Metabolites detected by GC-MS in washed frozen-thawed spermatozoa of Bali bulls (Bos javanicus)

Archived semen straws from healthy breeding Bali bulls (Bos javanicus) at an artificial insemination centre were thawed. The extender and cryoprotectant were removed by centrifugation, and the cells were washed in phosphate-buffered saline. The sperm pellets were then profiled by untargeted gas chromatography–mass spectrometry with electron ionization, and compounds were named by library spectral matching. All bulls had been kept on the same forage–concentrate diet, and the study set out to relate sperm metabolites to how well the cells survive freezing.

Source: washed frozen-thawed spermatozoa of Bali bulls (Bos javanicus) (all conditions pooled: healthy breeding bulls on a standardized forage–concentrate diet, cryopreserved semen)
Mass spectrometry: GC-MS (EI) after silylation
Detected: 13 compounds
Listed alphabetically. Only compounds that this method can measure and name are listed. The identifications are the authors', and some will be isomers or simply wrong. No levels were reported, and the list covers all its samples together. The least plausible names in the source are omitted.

Caproic acid
Cholesterol
Citric acid
Ethanolamine
Fructose
Glycine
Lactic acid
Lauric acid
MG 16:0
Monostearin
Myristic acid
Palmitic acid
Serine

Lipids dominate the list: saturated fatty acids of medium and long chain length, from caproic through lauric and myristic to palmitic acid, together with the monoacylglycerols monopalmitin and monostearin and cholesterol, a key sterol of the sperm plasma membrane. Lactic acid and citric acid also appear, alongside small polar compounds such as glycine, serine and ethanolamine. Fructose and citric acid are plentiful in seminal plasma and in common semen extenders, so part of their signal may come from carry-over despite washing, and the identifications rest on library matching.